## 2-Hydroxyisobutyric acid

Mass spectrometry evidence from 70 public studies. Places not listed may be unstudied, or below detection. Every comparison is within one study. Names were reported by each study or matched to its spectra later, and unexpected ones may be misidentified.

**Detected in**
  feces (Mus musculus): 10 studies
  blood serum (Mus musculus): 8 studies
  blood plasma (Homo sapiens): 6 studies
  feces (Homo sapiens): 4 studies
  blood serum (Homo sapiens): 3 studies
  urine (Homo sapiens): 3 studies
  blood serum (Rattus norvegicus): 3 studies
  cecal contents (Gallus gallus): 2 studies
  saliva (Homo sapiens): 2 studies
  blood plasma (Bos taurus): 1 study
  rumen fluid (Bos taurus): 1 study
  blood plasma (Canis lupus familiaris): 1 study
  rumen fluid (Capra hircus): 1 study
  blood serum (Capra hircus): 1 study
  larva (Danio rerio): 1 study
  blood plasma (Equus caballus): 1 study
  vagina (Homo sapiens): 1 study
  dried blood spot (Homo sapiens): 1 study
  diabetic foot ulcer (Homo sapiens with Staphylococcus aureus): 1 study
  follicular fluid (Homo sapiens): 1 study
  beer residue (Hordeum vulgare with Triticum dicoccon): 1 study
  hepatocellular carcinoma (Mus musculus): 1 study
  colon (Mus musculus): 1 study
  brain (Mus musculus): 1 study
  cecal content (Mus musculus): 1 study
  blood serum (Mus musculus with Babesia microti): 1 study
  longissimus dorsi muscle (Oryctolagus cuniculus): 1 study
  blood plasma (Ovis aries): 1 study
  blood serum (Ovis aries): 1 study
  rumen contents (Ovis aries): 1 study
  longissimus dorsi muscle (Ovis aries): 1 study
  colon (Rattus norvegicus): 1 study
  blood serum (Sus scrofa): 1 study
  blood plasma (Sus scrofa): 1 study
  cervix (Sus scrofa): 1 study
  colon contents (Sus scrofa): 1 study
  jejunum (Sus scrofa): 1 study
  feces (Sus scrofa): 1 study
  feces (Trachemys scripta elegans): 1 study

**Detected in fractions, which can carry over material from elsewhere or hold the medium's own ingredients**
  duodenum, mucus (Camelus bactrianus): 1 study
  jejunum, mucus (Camelus bactrianus): 1 study
  ileum, mucus (Camelus bactrianus): 1 study

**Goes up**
  3% DSS colitis (7 days) vs untreated control — feces of male BALB/c mice — 4.5x (n=8)
  inflammatory bowel disease vs healthy controls — human feces — 3x (n=43)

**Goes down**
  paeonol 100 mg/kg vs vehicle, both with 3% DSS colitis — feces of male BALB/c mice — 3x (n=8)

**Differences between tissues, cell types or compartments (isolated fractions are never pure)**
  ileal vs duodenal Peyer's patches — Camelus bactrianus mucus — 55x higher (n=6)